TG 18:1_34:2

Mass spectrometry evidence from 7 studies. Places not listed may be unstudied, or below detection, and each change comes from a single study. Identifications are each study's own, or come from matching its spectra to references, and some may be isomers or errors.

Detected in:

- N/TERT-1 cells (Homo sapiens): 1 study
- 786-O xenograft tumor (Homo sapiens with Mus musculus): 1 study
- blood serum (Homo sapiens): 1 study
- blood plasma (Homo sapiens): 1 study
- breast cancer cell lines (Homo sapiens): 1 study
- EO771 cells (Mus musculus): 1 study
- blubber (Tursiops truncatus): 1 study

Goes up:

- acute COVID-19 (at hospital admission) vs healthy controls, in EDTA blood plasma of adults: 1.7-fold (n=28)
- palmitoleic acid (5 µM, 2 days) vs DMSO, in mouse EO771 breast cancer cells: 18-fold (n=3)